Conjugated linoleic acid

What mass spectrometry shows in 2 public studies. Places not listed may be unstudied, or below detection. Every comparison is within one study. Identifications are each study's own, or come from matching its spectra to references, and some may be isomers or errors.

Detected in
- feces (Mus musculus); 1 study
- cecal contents (Mus musculus); 1 study

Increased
- DSS-induced colitis vs normal control — cecal contents of female C57BL/6N mice — 2.6x (n=6)